## Negative-ion metabolites in cecal contents of C. difficile-infected mice on a normal diet

Male C57BL/6J mice on standard chow were given an antibiotic cocktail and clindamycin to disrupt their gut microbiota, then infected with spores of the toxigenic Clostridioides difficile strain VPI 10463. Cecal contents were collected after infection, extracted in methanol–water and profiled by reverse-phase liquid chromatography–mass spectrometry in negative ion mode. This material mixes host secretions, diet residues and products of the surviving microbes and the pathogen.

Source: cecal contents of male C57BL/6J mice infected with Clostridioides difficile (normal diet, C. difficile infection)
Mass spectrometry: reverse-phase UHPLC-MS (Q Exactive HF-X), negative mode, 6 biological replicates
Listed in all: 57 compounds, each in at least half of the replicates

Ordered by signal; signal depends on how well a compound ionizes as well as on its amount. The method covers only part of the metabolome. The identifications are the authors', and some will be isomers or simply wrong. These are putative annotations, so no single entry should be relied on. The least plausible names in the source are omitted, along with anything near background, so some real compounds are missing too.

Cholic acid
LPC 16:0
Uric acid
LPE 16:0
N-Acetylneuraminic acid
LPC 18:0
Malic acid
Deoxycholic acid
LPC 18:1
LPE 18:2
Taurine
LPC 18:2
Xanthine
Ornithine
Aspartic acid
7-Ketodeoxycholic acid
Guanosine
LPI 16:0
p-Cresol sulfate
Citrulline
LPE 16:1
FA 22:5
12,13-DiHOME
Xanthosine
N-Acetylglutamic acid
LPC 16:1
Indolelactic acid
N-Glycolylneuraminic acid
4-Pyridoxic acid
Gln-Pro
FA 22:4
12alpha-Hydroxy-3-oxo-5beta-cholanoic acid
Leu-Ala
gamma-Glu-Met
Asn-Ile
N-Acetylaspartic acid
12-Ketodeoxycholic acid
Gly-Phe
Val-Asp
Phenylacetylglutamine
Ala-Ala
Imidazolepropionic acid
Asn-Val
Gln-Ile
Ile-Lys
Ile-Arg
Gly-Tyr
Val-Val
Ala-Lys
Ser-Phe
Thr-Pro
Val-Phe
Leu-Tyr
Ala-Phe
Gly-Met
Val-Trp
Xanthurenic acid

The primary bile acid cholic acid ranks far above its bacterial 7-dehydroxylation product deoxycholic acid, which fits the known loss of bile-acid-transforming bacteria after antibiotic treatment. Lysophosphatidylcholines and lysophosphatidylethanolamines, purine breakdown products such as uric acid and xanthine, and many small dipeptides make up much of the rest. Signal in electrospray depends strongly on how well each compound ionizes, so ranks across chemical classes are only a rough guide to amounts.